# CL 70:6

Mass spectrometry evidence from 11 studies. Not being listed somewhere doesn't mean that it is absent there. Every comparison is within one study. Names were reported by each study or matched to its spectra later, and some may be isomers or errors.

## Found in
  skeletal muscle (Homo sapiens)  1 study
  heart left ventricle (Homo sapiens)  1 study
  colorectal tumor (Homo sapiens)  1 study
  skin fibroblasts (Homo sapiens)  1 study
  esophageal squamous cell carcinoma cells (Homo sapiens)  1 study
  gastrocnemius muscle (Mus musculus)  1 study
  C2C12 cells (Mus musculus)  1 study
  heart (Mus musculus)  1 study
  brown adipose tissue (Mus musculus)  1 study
  bone marrow-derived megakaryocytes (Mus musculus)  1 study
  megakaryocytes (Mus musculus)  1 study
  RAW264.7 cells (Mus musculus)  1 study
  cerebral cortex (Mus musculus)  1 study

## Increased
  day 3 vs day 1 of megakaryocyte differentiation — megakaryocytes differentiated in culture with thrombopoietin from bone marrow cells of C57BL/6J mice — 10× (n=3)
  day 7 vs day 1 of megakaryocyte differentiation — megakaryocytes differentiated in culture with thrombopoietin from bone marrow cells of C57BL/6J mice — 7.8× (n=3)
  brown adipocyte-like differentiation (96 h) vs undifferentiated, wild type — mouse C2C12 cells — 1.9× (n=3)
  nicotinamide riboside chow (8 weeks) vs control chow, Taz knockout — heart of mice — 2.7× (n=6)

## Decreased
  Taz knockout vs wild type, both on control chow — heart of mice — 1.8× (n=6)
  Barth syndrome (tafazzin-deficient) vs control fibroblasts — human skin fibroblasts — 4.9× (n=3)